**Amino acids and polar metabolites detected in human plasma from gastric cancer patients and non-cancer controls by reverse-phase LC-MS (positive mode)**

Fasting plasma from people with gastric cancer and from non-cancer controls (healthy, gastritis or intestinal metaplasia) was collected before gastroscopy or surgery, extracted with methanol and analysed by untargeted liquid chromatography-mass spectrometry. This list comes from a reverse-phase C18 method with an ion-pairing acid in positive ionization mode. That method captures amino acids, short-chain acylcarnitines, dipeptides and other polar cations. The study's key candidate marker, isovalerylcarnitine, is a C5 acylcarnitine from leucine breakdown.

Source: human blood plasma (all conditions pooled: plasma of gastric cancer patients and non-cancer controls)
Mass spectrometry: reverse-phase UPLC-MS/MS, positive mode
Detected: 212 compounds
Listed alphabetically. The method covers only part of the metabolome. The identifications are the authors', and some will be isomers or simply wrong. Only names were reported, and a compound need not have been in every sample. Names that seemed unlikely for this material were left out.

1-Methyl-4-imidazoleacetic acid
1-Methyladenosine
1-Methylhistidine
1-Methylinosine
1-Methylnicotinamide
1-Pyrroline-5-carboxylic acid
1-Ribosylimidazoleacetic acid (tentative)
2'-O-Methylcytidine
2-Aminobutyric acid
2-Hydroxyglutaric acid
2-Oxoarginine (tentative)
2-Piperidone
3-Amino-2-piperidone
3-Aminoisobutyric acid
3-Hydroxybutyrylcarnitine
3-Hydroxybutyrylglycine (tentative)
3-Hydroxystachydrine (tentative)
3-Methoxytyrosine
3-Methylcytidine
3-Methylglutarylcarnitine
3-Phosphoglyceric acid
3-Ureidoisobutyric acid
3-Ureidopropionic acid
4-Guanidinobutanoic acid
4-Hydroxyglutamic acid
4-Hydroxyphenylacetoylcarnitine
5'-Methylthioadenosine
5-Aminovaleric acid betaine
5-Hydroxylysine
5-Methylthioribose (tentative)
7-Methylguanine
7-Methyluric acid
Acetaminophen
Acetoacetic acid
Acetylglycine
ADMA or SDMA
Alanine
Allantoic acid
alpha-Amino-epsilon-caprolactam
AMP
Anthranilic acid
Arginine
Argininic acid (tentative)
Argininosuccinic acid
Asparagine
Aspartic acid
beta-Alanine
Betaine
Betonicine
Caffeine
CAR 2:0
CAR 3:0
CAR 3:0;DC
CAR 4:0
CAR 5:0
CAR 5:0;DC
CAR 6:0
CAR 6:0;DC
CAR 6:0;OH
CAR 8:0;DC
CAR 8:0;OH
Carbamazepine-10,11-epoxide (tentative)
Carboxyethyl-GABA
Carnitine
Choline
Citrulline
Cotinine
Cotinine N-oxide
Creatine
Creatinine
Cyclo(Leu-Pro)
Cys-Gly
Cystathionine
Cysteine
Cysteine-glutathione disulfide
Cysteinylglycine disulfide
Cystine
Cytidine
Cytosine
Deoxycarnitine
Dimethylglycine
epsilon-(gamma-Glutamyl)lysine
Ergothioneine
Formiminoglutamic acid
Fructoselysine
Galactosylhydroxylysine
gamma-Carboxyglutamic acid
gamma-Glu-Ala
gamma-Glu-Cit (tentative)
gamma-Glu-Gln
gamma-Glu-Glu
gamma-Glu-Gly
gamma-Glu-His
gamma-Glu-Ile (tentative)
gamma-Glu-Leu
gamma-Glu-Lys
gamma-Glu-Met
gamma-Glu-Phe
gamma-Glu-Ser
gamma-Glu-Thr
gamma-Glu-Val
gamma-Glutamyl-2-aminobutyric acid
Glutamic acid
Glutamine
Glutathione disulfide
Glycerol 3-phosphate
Glycerophosphocholine
Glycerophosphoethanolamine
Glycerophosphoserine (tentative)
Glycine
Hercynine (tentative)
Homoarginine
Homostachydrine (tentative)
Hydroxyasparagine (tentative)
Hydroxycotinine
Hydroxytrimethyllysine (tentative)
Hypaphorine
Hypotaurine
Ile-Hyp (tentative)
Imidazolelactic acid
Imidazolepropionic acid
IMP
Indole-3-carboxaldehyde
Indoleacetylcarnitine (tentative)
Isoleucine
Kynurenine
Lanthionine
Leu-Ala
Leu-Hyp (tentative)
Leucine
Levulinoylcarnitine
Lidocaine
Lysine
Metformin
Methionine
Methionine sulfone
Methionine sulfoxide
Methylsuccinoylcarnitine
Metoprolol acid (tentative)
Metronidazole
Monoethylglycinexylidide
N,N,N-Trimethyl-alanylproline betaine
N,N-Dimethyl-5-aminovaleric acid
N,N-Dimethyl-Pro-Pro
N,N-Dimethylalanine
N-Acetyl-1-methylhistidine (tentative)
N-Acetylarginine
N-Acetylaspartylglutamic acid
N-Acetylcadaverine
N-Acetylglucosamine or N-Acetylgalactosamine
N-Acetylglucosaminylasparagine
N-Acetylhistamine
N-Acetylisoputreanine (tentative)
N-Acetylneuraminic acid
N-Acetylputrescine
N-Formylkynurenine
N-Methylhydroxyproline (tentative)
N-Methylpipecolic acid
N-Methylproline
N1-Acetylspermidine or N8-Acetylspermidine
N1-Methyl-4-pyridone-3-carboxamide
N2,N2-Dimethylguanosine
N2-Acetyl-N6,N6-dimethyllysine
N2-Acetyl-N6-methyllysine
N4-Acetylcytidine
N6,N6,N6-Trimethyllysine
N6,N6-Dimethyllysine
N6-Carboxymethyllysine
N6-Methyllysine
Nicotinamide
Ornithine
Oxindole
Oxindolylalanine
Phenylacetylcarnitine
Phenylalanine
Phosphate
Phosphocholine
Phosphoethanolamine
Pi-Methylimidazoleacetic acid
Picolinic acid
Pimeloylcarnitine or 3-Methyladipoylcarnitine
Pipecolic acid
Pro-Gly
Pro-Hyp
Proline
Pyroglutamine (tentative)
Rocuronium
S-(2-Carboxyethyl)cysteine
S-Allylcysteine
S-Methylcysteine sulfoxide
S-Methylmethionine
S-Sulfocysteine
Sarcosine
Serine
Serotonin
Spermidine
Stachydrine
Succinylcarnitine
Taurine
Theanine
Theobromine
Thioproline
Threonine
Tiglylcarnitine
trans-4-Hydroxyproline
Trigonelline
Trimethylamine N-oxide
Tryptophan
Tyrosine
Urea
Valine
Xanthurenic acid

Most of the proteinogenic amino acids are here along with many of their modified forms: methylated, acetylated and hydroxylated lysines, 1-methylhistidine and its N-acetyl derivative, and a family of gamma-glutamyl dipeptides. Short-chain acylcarnitines are represented, including the C5 species that contains isovalerylcarnitine. Drug and exposure markers such as metformin, cotinine, metronidazole, lidocaine and its metabolite monoethylglycinexylidide, and rocuronium reflect participants' medication, smoking and procedures around the time of sampling.